Title: Metabolites in feces of healthy male C57BL/6J mice, negative-ion LC-MS

These are the untreated control mice from a study of experimental colitis, in which other mice received dextran sulfate sodium (DSS) in their drinking water and were gavaged with the mucin-degrading gut bacterium Akkermansia muciniphila. The controls drank normal water and were gavaged daily with PBS for 10 days before fecal material was collected. Fecal extracts were profiled by untargeted reverse-phase liquid chromatography–mass spectrometry in negative ion mode, which favours acidic compounds such as fatty acids, bile acids and organic acids.

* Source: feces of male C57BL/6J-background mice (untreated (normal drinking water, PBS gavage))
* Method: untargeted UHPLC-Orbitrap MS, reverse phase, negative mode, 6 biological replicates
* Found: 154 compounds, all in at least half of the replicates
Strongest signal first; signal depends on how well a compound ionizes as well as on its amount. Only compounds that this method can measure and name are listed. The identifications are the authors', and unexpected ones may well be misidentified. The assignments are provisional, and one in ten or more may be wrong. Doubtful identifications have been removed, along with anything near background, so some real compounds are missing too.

1. FA 18:2
2. Docosahexaenoic acid
3. Chenodeoxycholic acid
4. FA 20:3
5. LPC 16:0
6. Docosapentaenoic acid
7. LPC 18:2
8. FA 16:1
9. alpha-Muricholic acid
10. LPC 18:1
11. Xanthine
12. Palmitic acid
13. LPE 18:1
14. Isoleucine
15. Myristic acid
16. LPE 16:0
17. 2-Oxoadipic acid
18. Taurine
19. Inosine
20. Glutamic acid
21. 7-Ketolithocholic acid
22. LPC 18:0
23. 7-Ketodeoxycholic acid
24. N-Acetylglucosamine
25. Pentadecanoic acid
26. 9-HODE
27. Ketoleucine
28. N-Acetylneuraminic acid
29. 12-HETE
30. Indolelactic acid
31. Lactic acid
32. Tauro-beta-muricholic acid
33. UDP
34. Tryptophan
35. Glu-Phe
36. Malic acid
37. Tyrosine
38. Lauric acid
39. Cholic acid
40. Glu-Leu
41. LPE 20:4
42. Hypoxanthine
43. Uridine
44. Succinic acid
45. Citric acid
46. Hyodeoxycholic acid
47. 12-Ketodeoxycholic acid
48. Pyroglutamic acid
49. 2'-Deoxyinosine
50. LPA 16:0
51. FAD
52. Urobilin
53. gamma-Glu-Glu
54. Rhamnose
55. Fructose
56. FA 20:2
57. Uracil
58. 2-Hydroxyisocaproic acid
59. Glucose
60. Glu-Tyr
61. Glutamine
62. Palmitoylethanolamide
63. Thymidine
64. Citrulline
65. Caprylic acid
66. Ornithine
67. Deoxyuridine
68. Enterolactone
69. Asp-Asp
70. Phenyllactic acid
71. Ursodeoxycholic acid
72. Uric acid
73. Lysine
74. Stercobilinogen
75. Capric acid
76. Indole-3-carboxaldehyde
77. 2-Oxoglutaric acid
78. Pseudouridine
79. Nonanoic acid
80. Thymine
81. Threonine
82. Phenylpyruvic acid
83. Hydrocinnamic acid
84. Galacturonic acid
85. FMN
86. Kynurenic acid
87. MG 18:2
88. Tyr-Leu
89. Nicotinic acid
90. AMP
91. dTMP
92. UMP
93. Gly-Leu
94. Hydroxyphenyllactic acid
95. Pyridoxal
96. S-Adenosylhomocysteine
97. Dihydroorotic acid
98. Lys-Ser
99. 5-Hydroxyindoleacetic acid
100. gamma-Glu-Ala
101. dGMP
102. GMP
103. Serine
104. 3-Hydroxybutyric acid
105. Orotic acid
106. Ile-Asp
107. CAR 16:0
108. Indole-3-propionic acid
109. 3-Hydroxyisovaleric acid
110. 2-Aminoadipic acid
111. Leu-Val
112. Phenylacetylglutamine
113. Glu-Trp
114. Suberic acid
115. Dodecanedioic acid
116. 2-Hydroxyglutaric acid
117. Indole-3-carboxylic acid
118. Riboflavin
119. Glu-Met
120. Soyasapogenol B
121. N-Acetylalanine
122. N-Acetylaspartic acid
123. Bilirubin
124. dCMP
125. Methionine
126. Adenine
127. Xanthurenic acid
128. Glutaric acid
129. Gln-Phe
130. Dihydroferulic acid
131. Adenosine
132. Glu-Thr
133. 4-Hydroxyphenylacetic acid
134. Enterodiol
135. Cysteine
136. Phosphoethanolamine
137. MG 18:1
138. dAMP
139. 4-Hydroxybenzoic acid
140. IMP
141. Daidzein
142. Pantothenic acid
143. Arachidonic acid
144. 4-Pyridoxic acid
145. Xanthosine
146. 3-(3-Hydroxyphenyl)propanoic acid
147. Taurocholic acid
148. Phe-Tyr
149. CAR 14:0
150. Pantoic acid
151. Thr-Phe
152. Cystathionine
153. Glycitein
154. Desaminotyrosine

Free fatty acids (linoleic-type FA 18:2, docosahexaenoic acid, FA 20:3) and the bile acid chenodeoxycholic acid lead the list. Muricholic acids such as alpha-muricholic acid are characteristic rodent bile acids, and microbially modified forms such as 7-ketolithocholic and 7-ketodeoxycholic acid also appear. Soy-derived compounds such as daidzein, glycitein and soyasapogenol B most likely come from the chow.